Title: Small-molecule content of human bronchial epithelial lining fluid sampled with synthetic absorptive strips [1-208 of 416]

Healthy adult volunteers underwent bronchoscopy after a 7-hour fast. During the procedure, a small strip of synthetic absorptive polyester matrix was pressed against the bronchial mucosa for 30 seconds to soak up epithelial lining fluid without diluting it. Sedation was offered and a topical local anaesthetic was given as part of the procedure. The strips were frozen and profiled by untargeted liquid chromatography–tandem mass spectrometry.

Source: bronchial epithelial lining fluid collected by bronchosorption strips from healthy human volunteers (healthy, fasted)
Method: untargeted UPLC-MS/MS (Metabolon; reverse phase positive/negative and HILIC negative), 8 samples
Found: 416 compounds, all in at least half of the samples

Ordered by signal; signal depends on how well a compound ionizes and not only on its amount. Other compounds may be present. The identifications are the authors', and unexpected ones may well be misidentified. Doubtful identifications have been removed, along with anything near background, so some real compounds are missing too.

rank	name	detected in
1	Creatine	8/8
2	Stearic acid	8/8
3	Palmitic acid	8/8
4	Taurine	8/8
5	PC 16:0_18:1	8/8
6	Carnitine	8/8
7	Glutamine	8/8
8	Choline	8/8
9	Phosphocholine	8/8
10	Proline	8/8
11	Arginine	8/8
12	PC 16:0_18:2	8/8
13	Glutamic acid	8/8
14	CAR 2:0	8/8
15	PC 16:0_16:0	8/8
16	Nicotinamide	8/8
17	Arachidonic acid	8/8
18	Alanine	8/8
19	Phenylalanine	8/8
20	Malic acid	8/8
21	Cer 18:1;O2/16:0	8/8
22	Glycerophosphocholine	8/8
23	Leucine	8/8
24	PC 18:0_18:2	8/8
25	Creatinine	8/8
26	Inosine	8/8
27	LPC 16:0	8/8
28	LPE 18:0	8/8
29	PC 16:0_20:4	8/8
30	Lysine	8/8
31	PC 18:0_18:1	8/8
32	Glycine	8/8
33	SM 34:1;O2	8/8
34	Betaine	8/8
35	Isoleucine	8/8
36	Glucose	8/8
37	Valine	8/8
38	Hypoxanthine	8/8
39	LPC 18:0	8/8
40	PC 18:1_18:2	8/8
41	Lactic acid	8/8
42	PC 18:0_20:4	8/8
43	MG 18:1	8/8
44	PC 16:0_16:1	8/8
45	Methionine	8/8
46	Linoleic acid	8/8
47	Aspartic acid	8/8
48	Adenosine	8/8
49	Urea	8/8
50	Threonine	8/8
51	Tyrosine	8/8
52	Glycerophosphoethanolamine	8/8
53	PC 18:1_18:1	8/8
54	MG 16:0	8/8
55	Citrulline	8/8
56	myo-Inositol	8/8
57	Serine	8/8
58	Docosahexaenoic acid	8/8
59	Phosphate	8/8
60	Glutathione	8/8
61	5-Aminopentanoic acid	7/8
62	Phosphoethanolamine	8/8
63	Stachydrine	8/8
64	Uridine	8/8
65	LPE P-16:0	8/8
66	Adenine	8/8
67	CAR 3:0	8/8
68	LPE 18:1	8/8
69	FA 20:3	8/8
70	Cer 18:1;O2/18:0	8/8
71	PE P-16:0/20:4	8/8
72	Succinic acid	8/8
73	Ornithine	8/8
74	LPE 16:0	8/8
75	LPE P-18:0	8/8
76	Uric acid	8/8
77	MG 18:2	8/8
78	Asparagine	8/8
79	Glyceric acid	8/8
80	Threonic acid	8/8
81	Pyroglutamine	8/8
82	alpha-Tocopherol	8/8
83	Sphingosine	8/8
84	Spermidine	8/8
85	trans-4-Hydroxyproline	8/8
86	Guanosine	8/8
87	PE P-16:0/18:1	8/8
88	PC 18:2_18:2	8/8
89	Ergothioneine	8/8
90	FA 22:5	8/8
91	Theobromine	8/8
92	FA 22:4	6/8
93	Citric acid	8/8
94	Tryptophan	8/8
95	SM 18:1;O2/18:0	8/8
96	PE 18:0_18:1	8/8
97	PE 16:0_18:1	8/8
98	Glutamic acid 5-methyl ester	8/8
99	Phytosphingosine	8/8
100	Ophthalmic acid	8/8
101	PC P-16:0/16:0	7/8
102	Sucrose	8/8
103	PE P-18:0/20:4	8/8
104	Guanidoacetic acid	8/8
105	N-Acetylneuraminic acid	8/8
106	Nicotinic acid	6/8
107	CAR 16:0	8/8
108	PE 18:0_20:4	8/8
109	PE 18:0_18:2	8/8
110	Arachidic acid	8/8
111	PE 18:1_18:1	8/8
112	PC 16:0_18:0	8/8
113	Hypaphorine	8/8
114	Cholesterol	7/8
115	Erythronic acid	8/8
116	DG 16:0_20:4	8/8
117	HexCer 18:1;O2/16:0	8/8
118	Glutathione disulfide	8/8
119	DG 16:0_18:2	8/8
120	Val-Leu	8/8
121	LPE P-18:1	8/8
122	Deoxycarnitine	8/8
123	Stearoyl ethanolamide	8/8
124	Dehydroascorbic acid	8/8
125	PG 16:0_18:1	8/8
126	PI 18:0_20:4	8/8
127	Xanthine	8/8
128	Hypotaurine	8/8
129	MG 20:4	8/8
130	SM 18:0;O2/16:0	8/8
131	2-Hydroxypalmitic acid	8/8
132	DG 18:1_20:4	8/8
133	DG 18:0_18:2	8/8
134	Sulfate	8/8
135	Histidine	8/8
136	PE 16:0_18:2	8/8
137	PC 18:2_20:4	8/8
138	DG 16:0_18:1	8/8
139	Saccharin	8/8
140	ADMA or SDMA	8/8
141	Heme	7/8
142	3-Methylhistidine	8/8
143	PC P-16:0/20:4	8/8
144	13-HODE or 9-HODE	8/8
145	1,5-Anhydroglucitol	8/8
146	SM 18:1;O2/24:1 or SM 18:2;O2/24:0	8/8
147	Maltose	8/8
148	beta-Citrylglutamic acid	8/8
149	Cer 18:0;O2/16:0	8/8
150	beta-Alanine	8/8
151	CAR 18:1	8/8
152	Malonic acid	8/8
153	Capric acid	8/8
154	Methylparaben	7/8
155	Maltotriose	8/8
156	Histamine	8/8
157	Paraxanthine	7/8
158	Dimethylglycine	8/8
159	EPA	8/8
160	N-Acetylaspartic acid	8/8
161	Leu-Gly	8/8
162	Pipecolic acid	8/8
163	Thioproline	8/8
164	Ala-Leu	8/8
165	3-Aminoisobutyric acid	8/8
166	Leu-Ala	8/8
167	Mead acid	8/8
168	LPC 18:2	7/8
169	Maleic acid	8/8
170	Fructose	8/8
171	MG 20:3	8/8
172	Itaconic acid	8/8
173	PC P-16:0/18:1	8/8
174	Acetylglycine	8/8
175	Fumaric acid	8/8
176	N-Methylproline	8/8
177	Ascorbic acid	8/8
178	LPS 18:0	8/8
179	PE 16:0_20:4	8/8
180	LacCer 18:1;O2/16:0	8/8
181	Val-Gln	8/8
182	Val-Gly	7/8
183	LPG 16:0	8/8
184	CAR 4:0	8/8
185	PE P-18:0/18:1	8/8
186	SM 38:1;O2	8/8
187	MG 22:6	8/8
188	Putrescine	8/8
189	PC 16:0_18:3	8/8
190	Isovalerylcarnitine	8/8
191	Trimethylamine N-oxide	8/8
192	PC 16:1_18:2	8/8
193	SM 18:1;O2/14:0 or SM 16:1;O2/16:0	8/8
194	PE P-16:0/18:2	8/8
195	Aconitic acid	8/8
196	Homoarginine	8/8
197	LPG 18:0	8/8
198	Isobutyrylcarnitine	8/8
199	Cysteine-glutathione disulfide	8/8
200	Cysteine	8/8
201	Gly-Leu	8/8
202	CAR 18:0	7/8
203	2-Hydroxyglutaric acid	8/8
204	Cys-Gly	8/8
205	Palmitoylethanolamide	8/8
206	HexCer 18:1;O2/18:0	8/8
207	Sphinganine	8/8
208	Methyl phosphate	8/8

Creatine, long-chain saturated fatty acids, taurine, carnitine and choline metabolites lead the list, alongside many phosphatidylcholines. These include PC 16:0_16:0, consistent with dipalmitoyl phosphatidylcholine, the main lipid of pulmonary surfactant. Drug-derived compounds from the bronchoscopy may also appear in such samples.